== Fecal metabolites of 9-week-old mice co-colonized with defined bacteria and yeasts versus germ-free mice ==

Germ-free C57BL/6J mice were either kept germ-free or colonized from birth, via colonized dams, with a mixture of 12 mouse-derived bacterial species and five yeast species. Fecal pellets at 9 weeks of age were compared by untargeted HILIC LC-MS in negative ion mode.

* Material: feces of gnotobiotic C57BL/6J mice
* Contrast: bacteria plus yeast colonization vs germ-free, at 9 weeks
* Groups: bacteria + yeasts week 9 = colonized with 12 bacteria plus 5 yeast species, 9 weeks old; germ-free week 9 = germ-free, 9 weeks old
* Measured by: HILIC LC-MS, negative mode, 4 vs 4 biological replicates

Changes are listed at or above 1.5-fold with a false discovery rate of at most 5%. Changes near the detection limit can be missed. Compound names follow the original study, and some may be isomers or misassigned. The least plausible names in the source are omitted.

Of 83 compounds tested, 32 were higher and 31 lower in “bacteria + yeasts week 9” than in “germ-free week 9”.

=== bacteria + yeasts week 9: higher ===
compound	fold
Nicotinic acid	390-fold
Adenine	290-fold
Thymine	27-fold
Glucose 6-phosphate	16-fold
N-Acetylglutamic acid	15-fold
Uracil	14-fold
6-Hydroxynicotinic acid	11-fold
dTMP	11-fold
Biotin	11-fold
3-Ureidopropionic acid	10-fold
Pyroglutamic acid	9.1-fold
N-Acetylphenylalanine	8.7-fold
Pantothenic acid	7.6-fold
N-Acetylaspartic acid	7.3-fold
4-Hydroxybenzoic acid	6.9-fold
Taurine	6.2-fold
Hypoxanthine	5.9-fold
5-Hydroxylysine	5.2-fold
N-Acetylleucine	4.8-fold
Indole-3-pyruvic acid	3.4-fold
N-Acetyltryptophan	3.1-fold
Proline	2.4-fold
Glucosamine	2.3-fold
N-Acetylmethionine	2.3-fold
Glutamic acid	2.2-fold
Citrulline	2.1-fold
Ferulic acid	2-fold
trans-4-Hydroxyproline	1.7-fold
Alanine	1.7-fold
Methionine	1.7-fold
Creatine	1.6-fold
Tryptophan	1.5-fold

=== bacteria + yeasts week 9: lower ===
compound	fold
Stachyose	89-fold
Guanosine	48-fold
Shikimic acid	39-fold
Raffinose	37-fold
Asparagine	35-fold
Sucrose	26-fold
Inosine	25-fold
Serine	14-fold
Xanthosine	13-fold
Histidine	13-fold
Thymidine	11-fold
Deoxycytidine	11-fold
Ornithine	10-fold
Arginine	9.5-fold
Glucosamine 6-phosphate	8.8-fold
Uridine	8.1-fold
Docosahexaenoic acid	8.1-fold
N-Acetylalanine	7.5-fold
Cystathionine	5.7-fold
Glutamine	5.4-fold
N-Acetylasparagine	4.8-fold
Cysteine	4.1-fold
Cytidine	4.1-fold
Deoxyuridine	3.7-fold
Uric acid	3.3-fold
Threonine	2.4-fold
Imidazoleacetic acid	2.2-fold
Aspartic acid	2.1-fold
Mannitol	2-fold
Xanthine	1.9-fold
Dehydroascorbic acid	1.7-fold

Plant sugars from the chow (stachyose, raffinose, sucrose) and many amino acids and nucleosides drop sharply in colonized mice. Nicotinic acid and adenine show the largest rises, with thymine, uracil, glucose 6-phosphate, biotin and pantothenic acid also up.